# Untargeted metabolite survey of fasting human plasma in multiple sclerosis (rows 1–389 of 778)

People with multiple sclerosis from a nutrition-oriented cohort gave fasting blood, and their lithium-heparin plasma was analysed. The analysis used untargeted reverse-phase and HILIC mass spectrometry. The work explores how gut-derived metabolites such as indoles from tryptophan may relate to neuroinflammation.

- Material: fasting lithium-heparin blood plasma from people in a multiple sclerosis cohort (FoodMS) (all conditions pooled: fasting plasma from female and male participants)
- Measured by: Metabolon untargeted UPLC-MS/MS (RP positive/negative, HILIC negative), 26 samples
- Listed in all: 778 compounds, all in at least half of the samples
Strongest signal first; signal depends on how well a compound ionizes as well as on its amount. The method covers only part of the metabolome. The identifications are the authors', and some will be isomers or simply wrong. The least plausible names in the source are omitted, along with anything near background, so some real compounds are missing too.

- Oleic acid or Vaccenic acid
- Palmitic acid
- Linoleic acid
- Stearic acid
- PC 16:0_18:2
- Proline
- Leucine
- Valine
- Phenylalanine
- Carnitine
- LPC 16:0
- PC 18:0_18:2 (tentative)
- PC 16:0_18:1
- Arginine
- Lysine
- Tryptophan
- Isoleucine
- Glucose
- Glycerophosphocholine
- Creatinine
- PC 16:0_20:4
- Alanine
- Lactic acid
- LPC 18:2
- SM 18:1;O2/24:1 or SM 18:2;O2/24:0 (tentative)
- Choline
- SM 34:1;O2
- Betaine
- Threonine
- PC 16:0_20:3 (tentative)
- PC 18:0_20:4
- Cholesterol
- Tyrosine
- Creatine
- LPC 18:0
- CAR 2:0
- LPC 18:1
- Palmitoylcholine
- Linoleoylcholine (tentative)
- Methionine
- Palmitoleic acid
- PC 16:0_22:6
- SM 18:1;O2/22:0 (tentative)
- Ornithine
- PC 18:0_18:1
- Arachidonic acid
- Citrulline
- SM 42:3;O2 (tentative)
- Glutamic acid
- SM 18:1;O2/22:1 or SM 18:2;O2/22:0 or SM 16:1;O2/24:1 (tentative)
- Oleoylcholine
- Myristic acid
- p-Cresol sulfate
- Urea
- Serine
- Threonic acid
- Uric acid
- Stearoylcholine (tentative)
- Stachydrine
- SM 18:1;O2/24:0
- LPC 20:4 (tentative)
- SM 38:1;O2 (tentative)
- alpha-Tocopherol
- PC 18:2_18:2
- SM 18:2;O2/16:0 or SM 18:1;O2/16:1 (tentative)
- Arachidonoylcholine
- Glycine
- SM 18:1;O2/23:0 (tentative)
- SM 18:1;O2/18:0
- Citric acid
- Taurine
- SM 41:2;O2 (tentative)
- PC 18:0_22:6
- Docosahexaenoic acid
- N6-Methyllysine
- SM 18:1;O2/14:0 or SM 16:1;O2/16:0 (tentative)
- FA 20:3
- FA 18:3
- Lauric acid
- 2-Aminobutyric acid
- Ketoleucine
- Hydroxyproline
- PC 16:0_16:1 (tentative)
- Sulfate (tentative)
- PC 16:0_16:0
- 1,5-Anhydroglucitol
- FA 14:1
- Bilirubin
- Palmitamide
- SM 39:1;O2 (tentative)
- Hypaphorine
- Dihomo-linolenoylcholine
- PC 18:2_20:4 (tentative)
- PC P-16:0/18:2 (tentative)
- Dehydroepiandrosterone sulfate
- SM 18:1;O2/18:1 or SM 18:2;O2/18:0
- Phenol sulfate
- SM 33:1;O2 (tentative)
- Erythronic acid (tentative)
- 5-Aminovaleric acid betaine
- 13-HODE or 9-HODE
- SM 18:0;O2/16:0 (tentative)
- Pipecolic acid
- Homoarginine
- Pentadecanoic acid
- 3-Methyl-2-oxovaleric acid
- Heptadecanoic acid
- PE P-18:0/20:4 (tentative)
- Cystine
- Glutamine
- Linoleamide
- N,N,N-Trimethyl-alanylproline betaine
- FA 20:1
- Docosahexaenoylcholine
- Hippuric acid
- PC 16:0_18:0
- N6,N6-Dimethyllysine
- Stearamide
- PC P-16:0/20:4 (tentative)
- Theobromine
- Histidine
- FA 22:5
- Indoxyl sulfate
- LPC 16:1 (tentative)
- Androstenediol disulfate
- Dimethylglycine
- SM 38:2;O2 (tentative)
- N-Methylproline
- Trigonelline
- SM 35:1;O2
- Succinic acid
- N6,N6,N6-Trimethyllysine
- 2-Hydroxypalmitic acid
- FA 17:1
- Uridine
- Trimethylamine N-oxide
- Deoxycarnitine
- PC P-16:0/18:1 (tentative)
- 2-Hydroxybutyric acid or 2-Hydroxyisobutyric acid
- PC 18:1_22:6 (tentative)
- Catechol sulfate
- DG 18:1_18:2
- 3-Hydroxybutyric acid
- FA 20:2
- PE 18:0_20:4
- FA 22:4
- LPC 16:0 (tentative)
- CAR 10:0
- Caffeine
- PE 18:0_18:2 (tentative)
- Fructoselysine
- Oxalic acid
- CMPF
- PE P-16:0/20:4 (tentative)
- Glycerophosphoethanolamine
- MG 18:1
- CAR 3:0
- Androsterone sulfate
- myo-Inositol
- EPA
- Pregnenediol disulfate (tentative)
- CAR 18:1
- Thioproline
- Pyroglutamic acid
- Malic acid
- SM 37:1;O2 (tentative)
- SM 18:2;O2/24:2 (tentative)
- LPC P-16:0 (tentative)
- CAR 4:0
- Capric acid
- PC P-16:0/16:0 (tentative)
- Phenylacetylglutamine
- Piperine
- PE P-18:0/18:2 (tentative)
- Bilirubin (tentative)
- Glyceric acid
- PC 14:0_16:0
- Pro-Hyp
- 2-Oxoglutaric acid
- LPI 20:4 (tentative)
- LPI 18:0
- LacCer 18:1;O2/16:0
- PI 18:0_20:4
- DG 18:1_18:1 (tentative)
- Acetylglycine
- S-Methylcysteine sulfoxide
- 2,3-Dihydroxybutyric acid
- Fructose
- Aconitic acid
- Hydroxy-CMPF (tentative)
- 2-Hydroxystearic acid
- 3-Hydroxyoleic acid (tentative)
- 3-Methyl-2-oxobutanoic acid
- Quinic acid
- Cysteine
- SM 40:3;O2 (tentative)
- Eicosapentaenoylcholine
- CAR 16:0
- CAR 8:0
- LPE 18:2 (tentative)
- FA 19:1
- SM 18:2;O2/23:1 (tentative)
- Gluconic acid
- DG 18:2_18:2 (tentative)
- Glycocholenic acid sulfate (tentative)
- SM 36:0;O2 (tentative)
- Arachidic acid
- LPE 18:0
- 3-Aminoisobutyric acid
- PE 16:0_22:6 (tentative)
- MG 18:2
- 2-Piperidone
- Pseudouridine
- 4-Methylcatechol sulfate
- beta-Cryptoxanthin
- Retinol
- Ergothioneine
- Indolelactic acid
- LPE 20:4 (tentative)
- CAR 14:1 (tentative)
- SM 39:2;O2 (tentative)
- PC 14:0_20:4 (tentative)
- Mannose
- LPC 18:3 (tentative)
- 4-Hydroxyphenyllactic acid
- N1-Methyl-2-pyridone-5-carboxamide
- N1-Methyl-4-pyridone-3-carboxamide
- Pyruvic acid
- FA 14:2 (tentative)
- Glycerol
- beta-Alanine
- DG 16:0_18:2 (tentative)
- CAR 10:1
- N,N-Dimethylalanine
- SM 43:1;O2 (tentative)
- Phytanic acid
- Arabonic acid or Xylonic acid
- SM 32:2;O2 (tentative)
- 2-Hydroxy-3-methylbutyric acid
- PE 18:0_22:6 (tentative)
- LPE 16:0
- Epiandrosterone sulfate
- gamma-Glu-Gly
- FA 11:1
- Theophylline
- Sulfolithocholylglycine (tentative)
- CAR 18:2 (tentative)
- LPE 18:1
- FA 12:1 (tentative)
- FA 16:2
- Phosphocholine
- Octadecenedioic acid
- CAR 12:0
- 3-Hydroxyisobutyric acid
- N,N-Dimethyl-Pro-Pro
- Pregnenediol sulfate (tentative)
- Carotene diol
- PE 16:0_20:4 (tentative)
- Aspartic acid
- PE 16:0_18:2
- N-Acetylisoputreanine
- CAR 5:0
- SM 18:0;O2/22:0 (tentative)
- LPI 18:1
- Phosphate
- FA 12:1
- HexCer 18:1;O2/16:0
- SM 18:2;O2/18:1 (tentative)
- LPI 18:2 (tentative)
- Methionine sulfoxide
- N-Acetylalanine
- Mannonic acid (tentative)
- FA 10:1 (tentative)
- cis-3,4-Methyleneheptanoylcarnitine
- Caprylic acid
- SM 38:0;O2 (tentative)
- CAR 12:1
- Nervonic acid (tentative)
- Imidazolelactic acid
- LPE P-18:0 (tentative)
- Pregnenetriol disulfate (tentative)
- Indole-3-propionic acid
- PE 18:0_18:1
- DG 18:1_20:4 (tentative)
- 5alpha-Pregnane-3beta,20alpha-diol disulfate
- Cer 18:1;O2/16:0
- Deoxycholic acid
- Hypoxanthine
- Ethyl beta-D-glucopyranoside
- gamma-Glu-Gln
- N-Acetylserine
- Azelaic acid
- 1-Methyladenosine
- PC 18:2_18:3 (tentative)
- 3-Methylhistidine
- Cysteine-glutathione disulfide
- PE P-18:0/18:1
- Androstenediol monosulfate
- LPI 16:0
- 2,6-Dihydroxybenzoic acid
- CAR 18:0
- DG 18:2_20:4 (tentative)
- Octadecanedioic acid
- PE P-16:0/18:2 (tentative)
- 7-Methylguanine
- 1-Methylnicotinamide
- CAR 11:1
- Ribonic acid
- Glucuronic acid
- PE P-16:0/18:1 (tentative)
- 3-Hydroxystachydrine (tentative)
- Cys-Gly
- Sebacic acid
- PE 16:0_18:1
- Sarcosine
- 5alpha-Androstane-3beta,17beta-diol disulfate
- gamma-Glu-Lys
- SM 18:0;O2/14:0 (tentative)
- Cysteinylglycine disulfide
- Urocanic acid
- Glycochenodeoxycholic acid
- LPE P-16:0 (tentative)
- Indole-3-acetic acid
- Stearidonic acid
- Homostachydrine (tentative)
- Nonadecanoic acid
- Chenodeoxycholic acid
- CAR 16:1 (tentative)
- CAR 5:0;DC
- CAR 8:0;OH
- Hypotaurine
- Acetoacetic acid
- 2-Methylserine
- FA 22:1
- PI 18:0_18:2
- Gulonic acid (tentative)
- Dihydrouridine
- CAR 6:0
- SM 18:1;O2/16:0;O (tentative)
- Indole-3-carboxaldehyde
- 2-Hydroxyphytanic acid (tentative)
- Pantothenic acid
- 3,4-Dihydroxybutyric acid
- Argininic acid (tentative)
- CAR 14:0
- 3-Hydroxymyristic acid
- N-Acetylneuraminic acid
- 1-Methylxanthine
- 3-Methylxanthine
- Pregnenetriol sulfate (tentative)
- 4-Vinylphenol sulfate
- Taurocholenate sulfate (tentative)
- Thymol sulfate
- 2-O-Methylascorbic acid
- Pi-Methylimidazoleacetic acid
- Taurolithocholic acid 3-sulfate
- gamma-Glu-Leu
- Hydrocinnamic acid
- Inosine
- Galactonic acid
- PC P-16:0/16:1 (tentative)
- N-Acetylglucosamine or N-Acetylgalactosamine
- gamma-Tocopherol or beta-Tocopherol
- Mannitol or Sorbitol
- Ethylmalonic acid
- Lyxonic acid
- FA 12:2 (tentative)
- CAR 4:0;OH
- N-Acetylarginine
- LacCer 18:1;O2/24:1 (tentative)
- 2,3-Dihydroxy-5-methylthio-4-pentenoic acid (tentative)
- Caproic acid
- SM 31:1;O2 (tentative)
- 16alpha-Hydroxy-DHEA 3-sulfate
- 9-Hydroxystearic acid
- Isovaleric acid
- 5-Acetylamino-6-amino-3-methyluracil
- Biliverdin
- Benzoic acid
- 7alpha-Hydroxy-3-oxo-4-cholestenoic acid
- PE 18:1_18:2 (tentative)
- N-Acetylthreonine
- Hercynine (tentative)
- LPE P-18:1 (tentative)
- CAR 10:0;OH
- gamma-Glu-Thr
- HexCer 18:2;O2/22:0 (tentative)
- 5-Methylthioribose (tentative)
- Guanidoacetic acid

Free fatty acids, amino acids, carnitine and major phosphatidylcholine and lysophosphatidylcholine species head the ranking. Acylcholines such as palmitoylcholine, linoleoylcholine and oleoylcholine rank fairly high.